Title: Metabolites in red branch bark of the shrub willow Salix miyabeana (negative ion mode)

Red bark from Salix miyabeana, an ornamental shrub willow, was scraped from nursery branches, frozen in liquid nitrogen and extracted with cold aqueous methanol. Extracts were run on reverse-phase liquid chromatography with Orbitrap mass spectrometry in negative ion mode. The work aimed to link bark colour to flavonoid, anthocyanin, carotenoid and chlorophyll metabolism, comparing red, green and purple barks that each come from a different willow species.

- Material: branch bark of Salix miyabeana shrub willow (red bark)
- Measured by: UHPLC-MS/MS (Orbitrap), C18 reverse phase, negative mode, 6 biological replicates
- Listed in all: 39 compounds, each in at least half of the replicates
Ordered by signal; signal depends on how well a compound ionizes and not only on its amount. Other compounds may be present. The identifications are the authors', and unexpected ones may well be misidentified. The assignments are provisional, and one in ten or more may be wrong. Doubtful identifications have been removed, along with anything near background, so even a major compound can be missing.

1. Catechin
2. Raffinose
3. Isoquercitrin
4. Procyanidin B1
5. Malic acid
6. Citric acid
7. Rutin
8. Ascorbic acid
9. cis-Aconitic acid
10. Stearic acid
11. Quercetin 3-O-glucuronide
12. alpha-Linolenic acid
13. LPC 18:2
14. Fumaric acid
15. LPG 16:0
16. Inositol
17. UDP-galactose
18. Succinic acid
19. LPC 16:0
20. Threonic acid
21. Glutamine
22. Gluconic acid
23. LPI 16:0
24. Glyceric acid
25. Salicin
26. 12,13-DiHOME
27. Pantothenic acid
28. 3-Phosphoglyceric acid
29. Serine
30. Uridine
31. Abscisic acid
32. GABA
33. UDP-N-acetylglucosamine
34. LPG 18:3
35. Gallic acid
36. 13-HOTrE
37. Azelaic acid
38. LPC 18:1
39. PG 16:0_18:1

Catechin, raffinose and isoquercitrin give the strongest signals, with procyanidin B1, rutin and quercetin 3-O-glucuronide also prominent, reflecting a bark rich in flavonoids. Malic, citric and aconitic acids and ascorbic acid are well represented. Because each bark colour comes from a separate species, differences from other willow barks reflect species as well as colour.